Title: Fecal metabolites in rats with high versus low susceptibility to doxorubicin-induced heart failure (negative-ion LC-MS)

All rats in this comparison received the same doxorubicin course of five weekly intraperitoneal injections, 15 mg/kg in total, after being housed individually so that their gut microbiota could diverge. Afterwards they were grouped by how much their left-ventricular ejection fraction fell: more than 30% for the highly susceptible group and less than 20% for the low-susceptibility group. The comparison therefore asks which fecal metabolites differ with the severity of the cardiac response, not with drug exposure.

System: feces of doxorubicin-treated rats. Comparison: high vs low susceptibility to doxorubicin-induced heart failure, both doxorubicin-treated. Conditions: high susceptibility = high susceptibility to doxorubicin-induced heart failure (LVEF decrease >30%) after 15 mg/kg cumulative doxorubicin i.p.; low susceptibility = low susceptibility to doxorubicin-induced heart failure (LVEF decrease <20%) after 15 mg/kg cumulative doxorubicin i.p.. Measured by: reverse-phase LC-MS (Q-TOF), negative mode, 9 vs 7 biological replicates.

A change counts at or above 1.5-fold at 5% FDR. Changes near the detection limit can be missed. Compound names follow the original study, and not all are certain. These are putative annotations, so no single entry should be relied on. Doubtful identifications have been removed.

Of 85 compounds compared, 3 were higher and 3 lower in “high susceptibility” than in “low susceptibility”.

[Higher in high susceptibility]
- Tetradecanedioic acid | 3.2x
- Enterolactone | 2.5x
- Genistein | 1.9x

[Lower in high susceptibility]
- Butyric acid | 2.8x
- Pyridoxine | 2.7x
- Homovanillic acid | 2.2x

Butyric acid, the short-chain fatty acid made by fermenting gut bacteria, is lower in the feces of highly susceptible rats. The plant-derived compounds enterolactone and genistein, which gut microbes process, are higher in the same animals. Because the groups were defined by outcome after identical treatment, these differences are associations and do not show cause.